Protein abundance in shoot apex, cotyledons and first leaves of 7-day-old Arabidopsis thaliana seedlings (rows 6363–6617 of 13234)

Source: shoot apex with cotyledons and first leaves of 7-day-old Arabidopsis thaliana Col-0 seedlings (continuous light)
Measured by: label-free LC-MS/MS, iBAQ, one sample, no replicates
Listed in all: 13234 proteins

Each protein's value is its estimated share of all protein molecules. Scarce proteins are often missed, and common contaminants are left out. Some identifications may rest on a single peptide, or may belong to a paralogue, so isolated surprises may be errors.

6363. ARP9 (Actin-related protein 9)	5.9 ppm
6364. At1g72410 (COP1-interacting protein-like protein)	5.9 ppm
6365. At3g23450 (Uncharacterized protein At3g23450)	5.9 ppm
6366. At4g24290 (MACPF domain-containing protein At4g24290)	5.9 ppm
6367. DER2.2 (Derlin-2.2)	5.9 ppm
6368. At1g13160 (Protein SDA1)	5.9 ppm
6369. At5g63440 (UPF0235 protein At5g63440)	5.9 ppm
6370. KAPP (Protein phosphatase 2C 70)	5.9 ppm
6371. NAC052 (NAC domain containing protein 52)	5.9 ppm
6372. XYLT (Beta-1,2-xylosyltransferase)	5.9 ppm
6373. At3g26990 (At3g26990)	5.8 ppm
6374. GGH1 (Gamma-glutamyl hydrolase 1)	5.8 ppm
6375. AOX4 (Ubiquinol oxidase 4, chloroplastic/chromoplastic)	5.8 ppm
6376. At1g33610 (Uncharacterized protein)	5.8 ppm
6377. At1g17330 (HD/PDEase domain-containing protein)	5.8 ppm
6378. At1g65150 (T23K8.6)	5.8 ppm
6379. MTB (N6-adenosine-methyltransferase non-catalytic subunit MTB)	5.8 ppm
6380. MRL7L (Thioredoxin-like fold domain-containing protein MRL7L, chloroplastic)	5.8 ppm
6381. PEX19-2 (Peroxisome biogenesis protein 19-2)	5.8 ppm
6382. At3g62240 (Putative zinc-finger protein)	5.8 ppm
6383. TFCD (Tubulin-folding cofactor D)	5.8 ppm
6384. UKL3 (Uridine kinase-like protein 3)	5.8 ppm
6385. IP5P15 (Type II inositol polyphosphate 5-phosphatase 15)	5.8 ppm
6386. At2g10950 (BSD domain-containing protein)	5.8 ppm
6387. At5g57700 (Sialidase domain-containing protein)	5.8 ppm
6388. CTU2 (Cytoplasmic tRNA 2-thiolation protein 2)	5.8 ppm
6389. EC1.4 (Egg cell-secreted protein 1.4)	5.8 ppm
6390. At2g28360 (SIT4 phosphatase-associated family protein)	5.8 ppm
6391. STY8 (Serine/threonine-protein kinase STY8)	5.8 ppm
6392. MON1 (Vacuolar fusion protein MON1 homolog)	5.8 ppm
6393. BAG3 (BAG family molecular chaperone regulator 3)	5.8 ppm
6394. At5g22040 (At5g22040)	5.8 ppm
6395. VSR3 (Vacuolar-sorting receptor 3)	5.8 ppm
6396. FRO7 (Ferric reduction oxidase 7, chloroplastic)	5.8 ppm
6397. ASN1 (Asparagine synthetase [glutamine-hydrolyzing] 1)	5.8 ppm
6398. At3g28670 (At3g28670)	5.8 ppm
6399. At5g55140 (Large ribosomal subunit protein uL30m)	5.8 ppm
6400. At1g15280 (Uncharacterized protein At1g15280)	5.8 ppm
6401. AHL10 (AT-hook motif nuclear-localized protein 10)	5.8 ppm
6402. RID2 (18S rRNA (guanine-N(7))-methyltransferase RID2)	5.8 ppm
6403. ATEXO70E1	5.8 ppm
6404. NUP96 (Nuclear pore complex protein NUP96)	5.8 ppm
6405. At3g29075 (Glycine-rich protein)	5.8 ppm
6406. PP7 (Serine/threonine-protein phosphatase 7)	5.8 ppm
6407. RFC3 (Replication factor C subunit 3)	5.8 ppm
6408. NEK7 (Serine/threonine-protein kinase Nek7)	5.8 ppm
6409. GNAT3 (GCN5-related N-acetyltransferase 3, chloroplastic)	5.8 ppm
6410. At3g15140 (Uncharacterized exonuclease domain-containing protein At3g15140)	5.7 ppm
6411. At1g03030 ((thale cress) hypothetical protein)	5.7 ppm
6412. At1g51410 (NAD-dependent epimerase/dehydratase domain-containing protein)	5.7 ppm
6413. PHIP1 (Phragmoplastin interacting protein 1)	5.7 ppm
6414. GLCAT14A (Beta-glucuronosyltransferase GlcAT14A)	5.7 ppm
6415. At3g19870 (AP-5 complex subunit beta-like protein)	5.7 ppm
6416. MAA3 (Probable helicase MAGATAMA 3)	5.7 ppm
6417. UGT89A2 (UDP-glycosyltransferase 89A2)	5.7 ppm
6418. NOC3 (Nucleolar complex-associated protein 3)	5.7 ppm
6419. RH27 (DEAD-box ATP-dependent RNA helicase 27)	5.7 ppm
6420. AHL21 (AT-hook motif nuclear-localized protein 21)	5.7 ppm
6421. At1g26300 (BSD domain-containing protein)	5.7 ppm
6422. LSD1 (Protein LSD1)	5.7 ppm
6423. MRL7 (Thioredoxin-like fold domain-containing protein MRL7, chloroplastic)	5.7 ppm
6424. TAF15 (Transcription initiation factor TFIID subunit 15)	5.7 ppm
6425. UXS5 (UDP-glucuronic acid decarboxylase 5)	5.7 ppm
6426. AT1G61990	5.7 ppm
6427. MEMB11 (Membrin-11)	5.7 ppm
6428. At2g04865 (Protein MAIN-LIKE 2)	5.7 ppm
6429. MPP10 (M phase phosphoprotein 10)	5.7 ppm
6430. NPY5 (Phototropic-responsive NPH3 family protein NPY5)	5.7 ppm
6431. RID3 (Protein ROOT INITIATION DEFECTIVE 3)	5.7 ppm
6432. RH32 (DEAD-box ATP-dependent RNA helicase 32)	5.7 ppm
6433. At5g66270 (Zinc finger CCCH domain-containing protein 68)	5.7 ppm
6434. SMG7 (Nonsense-mediated mRNA decay factor SMG7)	5.7 ppm
6435. At2g26380 (Leucine-rich repeat (LRR) family protein)	5.7 ppm
6436. TCP14 (Transcription factor TCP14)	5.7 ppm
6437. At1g58110 (Basic-leucine zipper (BZIP) transcription factor family protein)	5.7 ppm
6438. At1g67250 ((thale cress) hypothetical protein)	5.7 ppm
6439. NOC2 (Nucleolar complex-associated protein 2)	5.7 ppm
6440. At3g42950 (Polygalacturonase)	5.7 ppm
6441. At2g11000 (Uncharacterized protein At2g11000)	5.7 ppm
6442. LUG (Transcriptional corepressor LEUNIG)	5.7 ppm
6443. BASS4 (Probable sodium/metabolite cotransporter BASS4, chloroplastic)	5.7 ppm
6444. COR413PM1 (Cold-regulated 413 plasma membrane protein 1)	5.7 ppm
6445. AUXI1 (Auxilin-related protein 1)	5.7 ppm
6446. IQD32 (Protein IQ-DOMAIN 32)	5.7 ppm
6447. XTH22 (Xyloglucan endotransglucosylase/hydrolase protein 22)	5.7 ppm
6448. LIP5 (Protein HOMOLOG OF MAMMALIAN LYST-INTERACTING PROTEIN 5)	5.7 ppm
6449. SDH7A (Succinate dehydrogenase subunit 7A, mitochondrial)	5.7 ppm
6450. At3g26760 (Alcohol dehydrogenase-like protein)	5.7 ppm
6451. MES16 (pFDCC methylesterase MES16)	5.7 ppm
6452. RH9 (DEAD-box ATP-dependent RNA helicase 9, mitochondrial)	5.7 ppm
6453. At3g04930 (Probable transcription factor At3g04930)	5.7 ppm
6454. EXL5 (Protein EXORDIUM-like 5)	5.7 ppm
6455. At4g27850 (Glycine-rich protein family)	5.6 ppm
6456. At1g16700 (NADH dehydrogenase [ubiquinone] iron-sulfur protein 8-B, mitochondrial)	5.6 ppm
6457. At5g06120 (ARM repeat superfamily protein)	5.6 ppm
6458. THAL (Protein THALLO)	5.6 ppm
6459. ACBP3 (Acyl-CoA-binding domain-containing protein 3)	5.6 ppm
6460. At5g19950 (Tudor domain protein (DUF1767))	5.6 ppm
6461. At1g10380 (non-specific serine/threonine protein kinase)	5.6 ppm
6462. At3g03590 (DM2 domain-containing protein)	5.6 ppm
6463. OFUT36 (O-fucosyltransferase 36)	5.6 ppm
6464. AT3G62200	5.6 ppm
6465. OEP61 (Outer envelope protein 61)	5.6 ppm
6466. At1g08220 (AT1G08220-like protein)	5.6 ppm
6467. At4g01210 (Uncharacterized protein AT4g01210)	5.6 ppm
6468. AUG4 (AUGMIN subunit 4)	5.6 ppm
6469. At1g30540 (N-acetyl-D-glucosamine kinase)	5.6 ppm
6470. At5g18430 (GDSL esterase/lipase At5g18430)	5.6 ppm
6471. RBL (Protein RBL)	5.6 ppm
6472. At2g27900 (AT2G27900 protein)	5.6 ppm
6473. DTX46 (Protein DETOXIFICATION 46, chloroplastic)	5.6 ppm
6474. DGS1 (Protein DGS1, mitochondrial)	5.6 ppm
6475. At1g61670 (Lung seven transmembrane receptor family protein)	5.6 ppm
6476. At3g06950 (tRNA pseudouridine synthase)	5.6 ppm
6477. SAG21 (Protein SENESCENCE-ASSOCIATED GENE 21, mitochondrial)	5.6 ppm
6478. At4g39860 (DUF4057 domain-containing protein)	5.6 ppm
6479. TBR (Protein trichome birefringence)	5.6 ppm
6480. At1g08570 (Thioredoxin-like 1-1, chloroplastic)	5.6 ppm
6481. At5g39530 (Uncharacterized protein)	5.6 ppm
6482. FIGL1 (ATPase family AAA domain-containing protein FIGL1)	5.6 ppm
6483. ARID5 (AT-rich interactive domain-containing protein 5)	5.6 ppm
6484. NIT4 (Bifunctional nitrilase/nitrile hydratase NIT4)	5.6 ppm
6485. CKB1 (Casein kinase II subunit beta-1)	5.6 ppm
6486. MKP1 (Protein-tyrosine-phosphatase MKP1)	5.6 ppm
6487. RBR1 (Retinoblastoma-related protein 1)	5.6 ppm
6488. ACD22.3 (Alpha-crystallin domain-containing protein 22.3)	5.6 ppm
6489. At2g21590 (Probable glucose-1-phosphate adenylyltransferase large subunit, chloroplastic)	5.6 ppm
6490. At3g14090 (Exocyst subunit Exo70 family protein)	5.5 ppm
6491. TRM10	5.5 ppm
6492. KIN14J (Kinesin-like protein KIN-14J)	5.5 ppm
6493. At2g46780 (RRM domain-containing protein)	5.5 ppm
6494. MLN51 (Protein MLN51 homolog)	5.5 ppm
6495. RUS1 (Protein root UVB sensitive 1, chloroplastic)	5.5 ppm
6496. At1g61740 (Sulfite exporter TauE/SafE family protein 2)	5.5 ppm
6497. CHR12 (Probable ATP-dependent DNA helicase CHR12)	5.5 ppm
6498. At4g04790 (Pentatricopeptide repeat-containing protein At4g04790, mitochondrial)	5.5 ppm
6499. TPS11 (Probable alpha,alpha-trehalose-phosphate synthase [UDP-forming] 11)	5.5 ppm
6500. AT4G02720	5.5 ppm
6501. RIN4 (RPM1-interacting protein 4)	5.5 ppm
6502. At5g52220 (Chromosome transmission fidelity-like protein)	5.5 ppm
6503. At3g18640 (Zinc finger CCCH domain-containing protein 38)	5.5 ppm
6504. RS40 (Serine/arginine-rich splicing factor RS40)	5.5 ppm
6505. At3g48410 (Alpha/beta-Hydrolases superfamily protein)	5.5 ppm
6506. At1g08170 (Histone H2B.2)	5.5 ppm
6507. DFRA (Dihydroflavonol 4-reductase)	5.5 ppm
6508. At5g05100 ((thale cress) hypothetical protein)	5.5 ppm
6509. EDR2 (Protein ENHANCED DISEASE RESISTANCE 2)	5.5 ppm
6510. SLD1 (Delta(8)-fatty-acid desaturase 1)	5.5 ppm
6511. PPC6-1 (Probable protein phosphatase 2C 33)	5.5 ppm
6512. GAUT10 (Probable galacturonosyltransferase 10)	5.5 ppm
6513. SRF3 (Protein STRUBBELIG-RECEPTOR FAMILY 3)	5.5 ppm
6514. CDKB1-1 (Cyclin-dependent kinase B1-1)	5.5 ppm
6515. At5g56140 (KH domain-containing protein At5g56140)	5.5 ppm
6516. POT7 (Potassium transporter 7)	5.5 ppm
6517. ATG5 (Autophagy protein 5)	5.5 ppm
6518. RP2 (Pyruvate, phosphate dikinase regulatory protein 2)	5.5 ppm
6519. UBA1A (UBP1-associated proteins 1A)	5.5 ppm
6520. HINT4 (Bifunctional adenosine 5'-phosphosulfate phosphorylase/adenylylsulfatase HINT4)	5.5 ppm
6521. SKIP16 (F-box protein SKIP16)	5.5 ppm
6522. XRCC4 (DNA repair protein XRCC4)	5.5 ppm
6523. At5g01230 (Putative tRNA (cytidine(32)/guanosine(34)-2'-O)-methyltransferase)	5.5 ppm
6524. INVA (Alkaline/neutral invertase A, mitochondrial)	5.5 ppm
6525. AT1G80620	5.5 ppm
6526. DHS (Deoxyhypusine synthase)	5.5 ppm
6527. At1g30890 (Integral membrane HRF1 family protein)	5.5 ppm
6528. At1g04970 (Putative BPI/LBP family protein At1g04970)	5.5 ppm
6529. ML5 (Protein MEI2-like 5)	5.5 ppm
6530. At3g29240 (AT3g29240/MXO21_9)	5.5 ppm
6531. At3g51750 (Uncharacterized protein)	5.5 ppm
6532. TIO (Serine/threonine-protein kinase TIO)	5.5 ppm
6533. SUS6 (Sucrose synthase 6)	5.4 ppm
6534. At3g12030 (Calcium load-activated calcium channel)	5.4 ppm
6535. ILP1 (Transcriptional repressor ILP1)	5.4 ppm
6536. At1g17350 (Probable complex I intermediate-associated protein 30)	5.4 ppm
6537. At1g66180 (Peptidase A1 domain-containing protein)	5.4 ppm
6538. At3g07030 (Alba DNA/RNA-binding protein)	5.4 ppm
6539. BOR5 (Putative boron transporter 5)	5.4 ppm
6540. AT4G16330	5.4 ppm
6541. GCP1 (Probable tRNA N6-adenosine threonylcarbamoyltransferase, mitochondrial)	5.4 ppm
6542. SCPL7 (Serine carboxypeptidase-like 7)	5.4 ppm
6543. EML4 (Protein EMSY-LIKE 4)	5.4 ppm
6544. TOC120 (Translocase of chloroplast 120, chloroplastic)	5.4 ppm
6545. At5g17190 (Endoplasmic reticulum transmembrane protein)	5.4 ppm
6546. At4g29270 (Acid phosphatase)	5.4 ppm
6547. VTI11 (Vesicle transport v-SNARE 11)	5.4 ppm
6548. BZR2 (Protein BRASSINAZOLE-RESISTANT 2)	5.4 ppm
6549. RLT2 (Homeobox-DDT domain protein RLT2)	5.4 ppm
6550. GPC1 (Glycerophosphocholine acyltransferase 1)	5.4 ppm
6551. AIP1-1 (Actin-interacting protein 1-1)	5.4 ppm
6552. At4g37560 (Acetamidase/Formamidase family protein)	5.4 ppm
6553. At5g17510 (Glutamine-rich protein)	5.4 ppm
6554. TAP46 (PP2A regulatory subunit TAP46)	5.4 ppm
6555. At5g02570 (Histone H2B.9)	5.4 ppm
6556. CBP60C (Calmodulin-binding protein 60 C)	5.4 ppm
6557. EREL1 (PX domain-containing protein EREL1)	5.4 ppm
6558. GCS1 (Mannosyl-oligosaccharide glucosidase GCS1)	5.4 ppm
6559. At3g47610 ((thale cress) hypothetical protein)	5.4 ppm
6560. PUP14 (Purine permease 14)	5.4 ppm
6561. OMTF3	5.4 ppm
6562. ATG16 (Autophagy-related protein 16)	5.4 ppm
6563. SCPL45 (Serine carboxypeptidase-like 45)	5.4 ppm
6564. At2g37520 (Uncharacterized protein At2g37520)	5.4 ppm
6565. BRM (ATP-dependent helicase BRM)	5.4 ppm
6566. At1g51580 ((thale cress) hypothetical protein)	5.4 ppm
6567. CM2 (Chorismate mutase 2)	5.4 ppm
6568. ARC3 (Protein ACCUMULATION AND REPLICATION OF CHLOROPLASTS 3, chloroplastic)	5.4 ppm
6569. DRP1B (Phragmoplastin DRP1B)	5.3 ppm
6570. LYK3 (LysM domain receptor-like kinase 3)	5.3 ppm
6571. LAX3 (Auxin transporter-like protein 3)	5.3 ppm
6572. TAF4B (Transcription initiation factor TFIID subunit 4b)	5.3 ppm
6573. XI-E (Myosin-11)	5.3 ppm
6574. At2g25620 (Probable protein phosphatase 2C 22)	5.3 ppm
6575. HIC (3-ketoacyl-CoA synthase 13)	5.3 ppm
6576. KU70 (ATP-dependent DNA helicase 2 subunit KU70)	5.3 ppm
6577. At4g19610 (Nucleotide/nucleic acid binding protein)	5.3 ppm
6578. ASK8 (Shaggy-related protein kinase theta)	5.3 ppm
6579. At1g20410 (tRNA pseudouridine(55) synthase)	5.3 ppm
6580. SCPL31 (Serine carboxypeptidase-like 31)	5.3 ppm
6581. At4g18593 (Probable inactive dual specificity protein phosphatase-like At4g18593)	5.3 ppm
6582. RABC2A (Ras-related protein RABC2a)	5.3 ppm
6583. MTA (N(6)-adenosine-methyltransferase MT-A70-like)	5.3 ppm
6584. At5g22120 (Uncharacterized protein At5g22120)	5.3 ppm
6585. AT1G07030	5.3 ppm
6586. RPP8L4 (Probable disease resistance RPP8-like protein 4)	5.3 ppm
6587. UGT84A3 (UDP-glycosyltransferase 84A3)	5.3 ppm
6588. ARF2 (Auxin response factor 2)	5.3 ppm
6589. NPC6 (Non-specific phospholipase C6)	5.3 ppm
6590. DPBF3 (ABSCISIC ACID-INSENSITIVE 5-like protein 2)	5.3 ppm
6591. TPR16	5.3 ppm
6592. At2g32000 (DNA topoisomerase 3-beta)	5.3 ppm
6593. FTCD-L (Formiminotransferase cyclodeaminase-like protein)	5.3 ppm
6594. RLP54 (Receptor-like protein 54)	5.3 ppm
6595. EXPA8 (Expansin-A8)	5.3 ppm
6596. At1g77840 (Probable eukaryotic translation initiation factor 5-2)	5.3 ppm
6597. STKL1 (Transcription factor STKL1)	5.3 ppm
6598. UGT89B1 (Flavonol 3-O-glucosyltransferase UGT89B1)	5.3 ppm
6599. IAA7 (Auxin-responsive protein IAA7)	5.3 ppm
6600. RGLG3 (E3 ubiquitin-protein ligase RGLG3)	5.3 ppm
6601. TPS6 (Alpha,alpha-trehalose-phosphate synthase [UDP-forming] 6)	5.3 ppm
6602. CER26L (Protein ECERIFERUM 26-like)	5.3 ppm
6603. TOC90 (Translocase of chloroplast 90, chloroplastic)	5.3 ppm
6604. At5g53330 ((thale cress) hypothetical protein)	5.3 ppm
6605. FPA (Flowering time control protein FPA)	5.3 ppm
6606. TCP4 (Transcription factor TCP4)	5.3 ppm
6607. At5g09890 (non-specific serine/threonine protein kinase)	5.3 ppm
6608. MES8 (Methylesterase 8)	5.3 ppm
6609. MTR4 (DExH-box ATP-dependent RNA helicase DExH9)	5.3 ppm
6610. At3g61520 (Pentatricopeptide repeat-containing protein At3g61520, mitochondrial)	5.3 ppm
6611. UGT72B2 (UDP-glycosyltransferase 72B2)	5.3 ppm
6612. PRORP3 (Proteinaceous RNase P 3)	5.3 ppm
6613. At1g65900 (Plant/protein)	5.3 ppm
6614. At4g37300 ((thale cress) hypothetical protein)	5.3 ppm
6615. At1g65560 (Zinc-binding dehydrogenase family protein)	5.3 ppm
6616. NIH (DExH-box ATP-dependent RNA helicase DExH2)	5.3 ppm
6617. At1g69680 ((thale cress) hypothetical protein)	5.3 ppm